# Polar lipids and fatty acids in mouse interscapular brown adipose tissue at lights-on (normal-phase LC-MS)

Interscapular brown adipose tissue was taken from non-fasted, chow-fed male C57BL/6J mice killed at lights-on (ZT0), the end of their active dark phase, and housed at 22 °C. Lipids were extracted in a single phase and separated by class on a silica normal-phase column before high-resolution mass spectrometry, with each lipid normalized to an internal standard of its class. Brown fat burns fatty acids to make heat, and its uptake of fatty acids from circulating triglyceride-rich lipoproteins peaks around waking.

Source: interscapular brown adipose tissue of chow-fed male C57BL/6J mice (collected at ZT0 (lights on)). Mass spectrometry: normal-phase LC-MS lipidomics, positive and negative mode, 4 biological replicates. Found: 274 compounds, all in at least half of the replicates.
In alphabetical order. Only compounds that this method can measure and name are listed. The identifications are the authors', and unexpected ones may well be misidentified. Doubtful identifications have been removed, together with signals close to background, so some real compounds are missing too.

  Arachidic acid
  Behenic acid
  BMP 36:1
  BMP 36:2
  BMP 36:3
  BMP 36:4
  BMP 38:6
  CAR 14:0
  CAR 14:1
  CAR 16:0
  CAR 16:1
  CAR 18:0
  CAR 18:1
  CAR 18:2
  Cer 18:1;O2/24:0
  Cer 34:0;O2
  Cer 34:1;O2
  Cer 36:0;O2
  Cer 36:1;O2
  Cer 38:1;O2
  Cer 40:0;O2
  Cer 40:1;O2
  Cer 41:1;O2
  Cer 42:0;O2
  Cer 42:2;O2
  CL 66:4
  CL 68:4
  CL 68:5
  CL 68:6
  CL 70:4
  CL 70:5
  CL 70:6
  CL 70:7
  CL 70:8
  CL 72:6
  CL 72:7
  CL 72:8
  CL 72:9
  DLCL 34:2
  DLCL 34:4
  DLCL 36:4
  FA 14:1
  FA 16:1
  FA 17:1
  FA 18:1
  FA 18:2
  FA 18:3
  FA 20:1
  FA 20:2
  FA 20:3
  FA 20:4
  FA 20:5
  FA 22:1
  FA 22:4
  FA 22:5
  FA 22:6
  FA 24:1
  Heptadecanoic acid
  Hex2Cer 34:1;O2
  Hex2Cer 42:1;O2
  HexCer 34:1;O2
  HexCer 40:1;O2
  HexCer 42:0;O2
  HexCer 42:1;O2
  Lignoceric acid
  LPA 16:0
  LPA 18:0
  LPA 18:1
  LPA 18:2
  LPA 20:4
  LPC 15:0
  LPC 16:0
  LPC 16:1
  LPC 17:0
  LPC 18:0
  LPC 18:1
  LPC 18:2
  LPC 18:3
  LPC 20:0
  LPC 20:1
  LPC 20:2
  LPC 20:3
  LPC 20:4
  LPC 22:4
  LPC 22:5
  LPC 22:6
  LPC O-16:0
  LPC O-16:1
  LPC O-18:0
  LPC O-18:1
  LPE 16:0
  LPE 16:1
  LPE 18:0
  LPE 18:1
  LPE 18:2
  LPE 20:3
  LPE 20:4
  LPE 22:4
  LPE 22:5
  LPE 22:6
  LPE O-16:1
  LPE O-18:1
  LPE O-18:2
  LPG 16:0
  LPG 18:0
  LPG 18:1
  LPG 18:2
  LPI 16:0
  LPI 18:0
  LPI 18:1
  LPI 18:2
  LPI 20:4
  LPS 18:0
  LPS 18:1
  LPS 22:6
  MLCL 50:2
  MLCL 50:3
  MLCL 50:4
  MLCL 52:2
  MLCL 52:3
  MLCL 52:4
  MLCL 52:5
  MLCL 52:6
  MLCL 52:7
  MLCL 54:3
  MLCL 54:4
  MLCL 54:5
  MLCL 54:6
  MLCL 54:7
  MLCL 54:8
  MLCL 56:5
  MLCL 56:6
  MLCL 56:7
  MLCL 56:8
  Myristic acid
  PA 32:0
  PA 32:1
  PA 34:1
  PA 34:2
  PA 34:3
  PA 36:2
  PA 36:3
  PA 36:4
  PA 38:5
  PA 38:6
  PA 40:6
  Palmitic acid
  PC 30:0
  PC 32:0
  PC 32:1
  PC 32:2
  PC 33:0
  PC 33:1
  PC 34:0
  PC 34:1
  PC 34:2
  PC 34:3
  PC 34:4
  PC 35:0
  PC 35:1
  PC 35:2
  PC 36:0
  PC 36:1
  PC 36:2
  PC 36:3
  PC 36:4
  PC 36:5
  PC 38:2
  PC 38:3
  PC 38:4
  PC 38:5
  PC 38:6
  PC 40:4
  PC 40:5
  PC 40:6
  PC 40:7
  PC O-32:0
  PC O-32:1
  PC O-34:0
  PC O-34:1
  PC O-34:2
  PC O-36:1
  PC O-36:2
  PC O-36:3
  PC O-36:4
  PC O-36:5
  PC O-38:4
  PC O-38:5
  PC O-38:6
  PE 32:0
  PE 32:1
  PE 34:0
  PE 34:1
  PE 34:2
  PE 36:1
  PE 36:2
  PE 36:3
  PE 36:4
  PE 36:5
  PE 38:2
  PE 38:3
  PE 38:4
  PE 38:5
  PE 38:6
  PE 40:4
  PE 40:5
  PE 40:6
  PE 40:7
  PE 40:8
  PE O-32:1
  PE O-34:1
  PE O-34:2
  PE O-34:3
  PE O-34:4
  PE O-36:1
  PE O-36:2
  PE O-36:3
  PE O-36:4
  PE O-36:5
  PE O-36:6
  PE O-38:4
  PE O-38:5
  PE O-38:6
  PE O-38:7
  PE O-40:4
  PE O-40:5
  PE O-40:6
  PE O-40:7
  PE O-40:8
  Pentadecanoic acid
  PG 32:0
  PG 32:1
  PG 34:0
  PG 34:1
  PG 34:2
  PG 36:1
  PG 36:2
  PG 36:3
  PG 36:4
  PG 38:4
  PG 38:5
  PG 38:6
  PI 34:1
  PI 34:2
  PI 36:1
  PI 36:2
  PI 36:3
  PI 36:4
  PI 38:2
  PI 38:3
  PI 38:4
  PI 38:5
  PI 38:6
  PS 38:4
  PS 40:4
  SM 32:1;O2
  SM 34:0;O2
  SM 34:1;O2
  SM 34:2;O2
  SM 36:0;O2
  SM 36:1;O2
  SM 36:2;O2
  SM 38:0;O2
  SM 38:1;O2
  SM 38:2;O2
  SM 40:0;O2
  SM 40:1;O2
  SM 40:2;O2
  SM 41:1;O2
  SM 41:2;O2
  SM 42:0;O2
  SM 42:1;O2
  SM 42:2;O2
  Stearic acid

The list is rich in cardiolipins together with their breakdown products, monolysocardiolipins and dilysocardiolipins, which fits the very high mitochondrial content of brown fat. Acylcarnitines, the form in which long-chain fatty acids enter mitochondria for oxidation, are also detected alongside free fatty acids, lysophospholipids and bis(monoacylglycero)phosphates.